**Lipid profiles across sixteen adipose depots of wild-type and APOE/LDLR double-knockout Wuzhishan pigs (negative-ion mode)**

Sixteen fat depots were sampled from adult female Wuzhishan miniature pigs, either wild type or lacking both apolipoprotein E and the low-density lipoprotein receptor. These two proteins are central to clearing cholesterol-rich lipoproteins from the blood, so pigs lacking both develop severe hypercholesterolaemia. Lipids were extracted with methyl tert-butyl ether and measured by C30 reversed-phase LC-MS in negative-ion mode. The depots span subcutaneous, visceral, cardiac, perivascular, intermuscular and bone-marrow fat.

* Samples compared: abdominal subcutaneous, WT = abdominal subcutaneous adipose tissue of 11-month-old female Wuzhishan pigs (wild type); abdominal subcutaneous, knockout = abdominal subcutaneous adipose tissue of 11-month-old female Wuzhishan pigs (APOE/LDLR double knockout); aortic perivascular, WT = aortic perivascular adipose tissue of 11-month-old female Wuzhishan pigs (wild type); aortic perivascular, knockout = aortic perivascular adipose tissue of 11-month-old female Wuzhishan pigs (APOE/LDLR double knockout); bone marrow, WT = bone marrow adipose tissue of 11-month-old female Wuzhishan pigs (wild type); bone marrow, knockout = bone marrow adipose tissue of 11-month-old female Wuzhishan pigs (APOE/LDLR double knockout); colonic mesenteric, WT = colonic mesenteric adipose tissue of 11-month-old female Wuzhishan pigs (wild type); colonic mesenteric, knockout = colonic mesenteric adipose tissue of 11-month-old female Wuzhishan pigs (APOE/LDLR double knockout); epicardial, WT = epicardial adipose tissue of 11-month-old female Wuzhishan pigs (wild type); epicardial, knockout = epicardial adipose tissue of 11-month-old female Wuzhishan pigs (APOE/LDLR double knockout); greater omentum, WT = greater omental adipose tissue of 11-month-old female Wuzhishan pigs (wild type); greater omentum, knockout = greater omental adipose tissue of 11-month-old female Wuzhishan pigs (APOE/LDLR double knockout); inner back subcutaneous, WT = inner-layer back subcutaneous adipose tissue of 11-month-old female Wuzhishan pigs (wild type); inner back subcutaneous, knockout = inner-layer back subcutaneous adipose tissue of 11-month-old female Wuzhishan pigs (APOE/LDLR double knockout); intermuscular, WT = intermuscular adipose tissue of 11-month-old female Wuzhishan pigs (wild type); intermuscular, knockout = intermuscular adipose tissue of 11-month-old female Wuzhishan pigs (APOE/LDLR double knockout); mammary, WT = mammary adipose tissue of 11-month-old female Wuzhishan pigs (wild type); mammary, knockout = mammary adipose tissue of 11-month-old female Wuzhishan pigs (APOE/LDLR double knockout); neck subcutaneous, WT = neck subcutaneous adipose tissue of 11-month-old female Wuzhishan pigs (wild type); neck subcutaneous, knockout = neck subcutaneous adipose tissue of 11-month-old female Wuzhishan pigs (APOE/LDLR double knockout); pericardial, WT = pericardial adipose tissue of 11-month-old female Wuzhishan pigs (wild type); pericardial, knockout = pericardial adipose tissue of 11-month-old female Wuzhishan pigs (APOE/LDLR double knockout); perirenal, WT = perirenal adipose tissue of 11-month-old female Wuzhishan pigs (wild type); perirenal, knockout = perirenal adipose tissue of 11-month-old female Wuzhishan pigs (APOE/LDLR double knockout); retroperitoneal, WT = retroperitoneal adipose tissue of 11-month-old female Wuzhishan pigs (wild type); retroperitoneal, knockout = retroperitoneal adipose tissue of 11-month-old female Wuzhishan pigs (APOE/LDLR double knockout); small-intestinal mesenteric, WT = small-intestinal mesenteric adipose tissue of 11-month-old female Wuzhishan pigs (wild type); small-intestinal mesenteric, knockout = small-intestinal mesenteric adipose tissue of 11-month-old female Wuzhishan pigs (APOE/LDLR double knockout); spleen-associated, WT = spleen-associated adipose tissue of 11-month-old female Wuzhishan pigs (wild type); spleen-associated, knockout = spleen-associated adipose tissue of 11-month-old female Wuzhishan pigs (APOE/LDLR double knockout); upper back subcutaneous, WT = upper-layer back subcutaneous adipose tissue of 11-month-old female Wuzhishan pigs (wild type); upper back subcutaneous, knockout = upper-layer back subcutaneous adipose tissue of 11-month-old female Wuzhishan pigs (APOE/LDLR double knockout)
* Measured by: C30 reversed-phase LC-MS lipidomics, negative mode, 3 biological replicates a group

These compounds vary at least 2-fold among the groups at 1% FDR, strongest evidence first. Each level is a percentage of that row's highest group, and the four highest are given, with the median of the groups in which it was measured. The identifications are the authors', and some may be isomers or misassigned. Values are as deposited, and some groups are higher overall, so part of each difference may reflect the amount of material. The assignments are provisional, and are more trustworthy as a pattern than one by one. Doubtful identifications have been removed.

DG 16:1_18:1: colonic mesenteric, WT (100), greater omentum, WT (65), upper back subcutaneous, knockout (61), pericardial, WT (56), median of 32 (30); LPE 22:6: bone marrow, knockout (100), intermuscular, knockout (41), mammary, knockout (35), bone marrow, WT (34), median of 32 (7); Cer 18:1;O2/18:0: colonic mesenteric, WT (100), aortic perivascular, knockout (80), spleen-associated, knockout (73), small-intestinal mesenteric, knockout (65), median of 32 (25); LPE 18:1: bone marrow, knockout (100), mammary, knockout (60), inner back subcutaneous, WT (49), bone marrow, WT (44), median of 32 (18); LPC 16:1: bone marrow, knockout (100), mammary, knockout (99), bone marrow, WT (95), inner back subcutaneous, WT (84), median of 32 (30); LPC O-18:0: bone marrow, WT (100), bone marrow, knockout (65), perirenal, knockout (64), aortic perivascular, WT (63), median of 32 (22); Cer 18:1;O2/20:0: spleen-associated, knockout (100), bone marrow, WT (71), aortic perivascular, WT (61), colonic mesenteric, WT (61), median of 32 (25); LPE 16:0: mammary, knockout (100), abdominal subcutaneous, knockout (47), intermuscular, knockout (46), bone marrow, knockout (45), median of 32 (14); DG 18:1_18:2: colonic mesenteric, WT (100), epicardial, WT (92), aortic perivascular, WT (82), upper back subcutaneous, WT (82), median of 32 (39); PE P-16:0/16:1: bone marrow, WT (100), mammary, WT (60), neck subcutaneous, WT (56), upper back subcutaneous, WT (51), median of 32 (23); LPC 18:1: bone marrow, knockout (100), bone marrow, WT (67), mammary, knockout (59), inner back subcutaneous, WT (44), median of 32 (28); LPE 20:4: bone marrow, knockout (100), bone marrow, WT (54), mammary, knockout (50), upper back subcutaneous, WT (48), median of 32 (21); LPC 20:3: bone marrow, knockout (100), bone marrow, WT (78), upper back subcutaneous, WT (69), mammary, knockout (57), median of 32 (25); DG 18:1_18:1: upper back subcutaneous, knockout (100), epicardial, WT (92), epicardial, knockout (88), inner back subcutaneous, WT (84), median of 32 (42); Cer 18:0;O2/16:0: spleen-associated, knockout (100), colonic mesenteric, WT (77), colonic mesenteric, knockout (69), small-intestinal mesenteric, knockout (65), median of 32 (33); LPC 20:4: bone marrow, knockout (100), bone marrow, WT (92), epicardial, WT (62), mammary, knockout (48), median of 32 (26); FA 24:1: epicardial, knockout (100), greater omentum, knockout (72), aortic perivascular, knockout (68), upper back subcutaneous, knockout (63), median of 32 (15); LPI 20:4: intermuscular, knockout (100), mammary, knockout (85), bone marrow, knockout (79), mammary, WT (72), median of 32 (35); Cholesterol sulfate: perirenal, knockout (100), mammary, knockout (59), abdominal subcutaneous, knockout (47), intermuscular, knockout (45), median of 32 (19); LPC 22:5: bone marrow, knockout (100), bone marrow, WT (98), epicardial, WT (65), mammary, WT (48), median of 32 (16); Cer 18:1;O2/16:0: aortic perivascular, knockout (100), bone marrow, WT (85), intermuscular, knockout (70), perirenal, knockout (62), median of 32 (33); Gb3 18:1;O2/16:0: bone marrow, WT (100), aortic perivascular, knockout (71), colonic mesenteric, WT (64), epicardial, knockout (62), median of 32 (31); PE 16:0_22:6: perirenal, WT (100), inner back subcutaneous, WT (75), upper back subcutaneous, WT (72), intermuscular, WT (69), median of 32 (27); Cer 18:1;O2/24:1: aortic perivascular, knockout (100), bone marrow, WT (93), colonic mesenteric, WT (85), spleen-associated, knockout (67), median of 32 (39); Stearic acid: colonic mesenteric, WT (100), small-intestinal mesenteric, WT (88), spleen-associated, knockout (88), greater omentum, knockout (81), median of 32 (43); HexCer 18:1;O2/16:0: mammary, WT (100), epicardial, WT (89), bone marrow, WT (83), aortic perivascular, knockout (82), median of 32 (30); LPE P-16:0: bone marrow, WT (100), perirenal, knockout (88), aortic perivascular, knockout (80), intermuscular, knockout (66), median of 32 (24); Arachidonic acid: colonic mesenteric, WT (100), aortic perivascular, WT (97), epicardial, WT (93), bone marrow, WT (76), median of 32 (41); Docosahexaenoic acid: mammary, WT (100), neck subcutaneous, knockout (70), upper back subcutaneous, knockout (60), abdominal subcutaneous, knockout (56), median of 32 (38).
LPC 18:2: bone marrow, knockout (100), bone marrow, WT (87), inner back subcutaneous, WT (78), upper back subcutaneous, WT (66), median of 32 (33); Palmitoleic acid: inner back subcutaneous, WT (100), upper back subcutaneous, WT (93), greater omentum, WT (66), mammary, WT (64), median of 32 (41); Myristic acid: small-intestinal mesenteric, WT (100), greater omentum, WT (96), colonic mesenteric, WT (81), aortic perivascular, WT (71), median of 32 (49).

Most lysophosphatidylcholines and lysophosphatidylethanolamines reach their highest levels in bone-marrow fat, which, unlike the other depots, is interspersed with haematopoietic cells and their membranes. Several diacylglycerols and free fatty acids peak in wild-type colonic mesenteric fat. Free fatty acids and diacylglycerols can also build up through lipolysis after death, so their depot differences may partly reflect handling.